**Serum metabolites in aged female mice given calorie restriction as two meals versus one**

Female C57BL/6J mice were calorie-restricted to 80% of baseline intake for 26 weeks starting at 61 weeks of age. One group received the whole ration at 8:30 AM. The other received it as two half-rations, at 8:30 AM and 4:30 PM, which shortens the daily fast. Both groups were fasted overnight before serum collection.

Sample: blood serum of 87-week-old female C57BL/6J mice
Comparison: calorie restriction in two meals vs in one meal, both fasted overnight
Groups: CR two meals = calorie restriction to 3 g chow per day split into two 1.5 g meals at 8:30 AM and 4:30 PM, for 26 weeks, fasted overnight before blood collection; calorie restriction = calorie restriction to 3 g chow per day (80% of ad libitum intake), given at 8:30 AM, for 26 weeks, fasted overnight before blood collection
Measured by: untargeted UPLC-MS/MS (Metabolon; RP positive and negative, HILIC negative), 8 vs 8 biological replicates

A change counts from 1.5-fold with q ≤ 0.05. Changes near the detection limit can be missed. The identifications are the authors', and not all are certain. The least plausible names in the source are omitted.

Of 763 compounds compared, none was higher and 9 lower in “CR two meals” than in “calorie restriction”.

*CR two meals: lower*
name	factor	same_direction_in
FA 16:1;DC (tentative)	3.2x	7/8
3-Hydroxydodecanoic acid	2.1x	8/8
3-Hydroxystearic acid	2.1x	8/8
16-Hydroxyhexadecanoic acid	2x	8/8
Palmitoleic acid	1.7x	8/8
Myristic acid	1.7x	8/8
Lauric acid	1.6x	8/8
N-Acetylleucine	1.6x	8/8
Isovaleric acid	1.5x	8/8

Few compounds pass the test, and all of those are lower with two meals. They are mainly free and hydroxylated medium- and long-chain fatty acids such as palmitoleic, myristic and lauric acids. This fits less lipolysis when the last meal comes later in the day.